Metabolites annotated in human plasma from sepsis patients and healthy adults (positive-ion LC-MS)

Plasma was taken from healthy adults and from patients in intensive care with sepsis, with or without accompanying liver injury, at several points during their first two weeks of ICU stay. Extracts were analysed by reverse-phase liquid chromatography with high-resolution mass spectrometry in positive-ion mode. The list combines annotations from all donors and time points.

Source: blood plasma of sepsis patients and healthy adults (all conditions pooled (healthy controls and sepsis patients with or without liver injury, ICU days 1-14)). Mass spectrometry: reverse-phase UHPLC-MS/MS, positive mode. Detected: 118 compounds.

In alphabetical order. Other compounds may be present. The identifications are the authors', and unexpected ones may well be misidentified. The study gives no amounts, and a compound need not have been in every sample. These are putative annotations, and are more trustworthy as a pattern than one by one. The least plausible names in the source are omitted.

1,3-Dimethyluric acid
1-Methylhistidine
1-Methyluric acid
2-Aminobutyric acid
2-Methylbutyrylcarnitine
25-Hydroxyvitamin D3
4-Pyridoxic acid
5'-Methylthioadenosine
5-Aminovaleric acid betaine
Acetaminophen
Adipoylcarnitine
Ala-Ser
AMP
Arginine
Biliverdin
Caffeine
CAR 10:0
CAR 10:1
CAR 10:2
CAR 12:0
CAR 14:0
CAR 14:2
CAR 16:0
CAR 18:1
CAR 18:2
CAR 2:0
CAR 3:0
CAR 4:0
CAR 4:0;OH
CAR 5:0
CAR 6:0
CAR 8:0
Carnitine
Citrulline
Corticosterone
Cys-Gly
Enterolactone
Ergothioneine
gamma-Glu-Leu
gamma-Glu-Phe
gamma-Glu-Val
Glu-Phe
Glutamine
Glutarylcarnitine
Gly-Leu
Glycochenodeoxycholic acid
Hypoxanthine
Indole-3-acetic acid
Indole-3-propionic acid
Isoleucine
Kynurenic acid
Kynurenine
Leu-Val
LPC 14:0
LPC 15:0
LPC 16:1
LPC 17:0
LPC 18:0
LPC 18:1
LPC 18:3
LPC 20:0
LPC 20:1
LPC 20:2
LPC 20:3
LPC 20:4
LPC 20:5
LPC 22:4
LPC 22:5
LPC 22:6
LPC O-16:1
LPC O-18:0
LPC O-18:1
LPE 16:1
LPE 18:1
LPE 20:4
LPE 22:6
LPE P-16:0
LPE P-18:0
Methionine
Methionine sulfoxide
Methylimidazoleacetic acid
N-Acetylneuraminic acid
N-Acetyltryptophan
N-Lactoyl-phenylalanine
N1,N12-Diacetylspermine
N1-Acetylspermidine
N1-Methyl-4-pyridone-3-carboxamide
N2-Acetylornithine
N6,N6,N6-Trimethyllysine
Palmitoylethanolamide
Paraxanthine
PC 16:0_20:5
PC 16:0_22:5
PC 16:0_22:6
PC 18:0_22:6
PC 32:2
PC 34:2
PE 16:0_22:5
PE O-18:1/20:4
PE O-18:2/22:6
Phe-Leu
Phenylacetylglutamine
Pro-Phe
Proline
Retinol
S1P
SM 18:2;O2/16:0
Spermidine
Sphingosine
Taurochenodeoxycholic acid
Threonine
Trimethylamine N-oxide
Tyrosine
Uracil
Urobilin
Urocanic acid
Val-Leu
Valine

Positive mode brings out a long series of acylcarnitines, from acetylcarnitine to long-chain species, and many lysophosphatidylcholines, which are the fatty-acid carriers and phospholipid breakdown products typical of plasma. Acetaminophen is listed and most likely reflects medication given to patients in intensive care. Caffeine and its metabolite paraxanthine reflect diet.